trans-Caffeic acid

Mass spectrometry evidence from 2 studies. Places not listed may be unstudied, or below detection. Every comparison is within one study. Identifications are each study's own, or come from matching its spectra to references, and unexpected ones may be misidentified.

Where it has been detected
seedling (Arabidopsis thaliana); 1 study
aerial parts (Arabidopsis thaliana); 1 study

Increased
arr1,10,12 triple mutant vs wild type, without NaCl, in whole 11-day-old Arabidopsis thaliana seedlings grown on agar plates: 24× (n=3)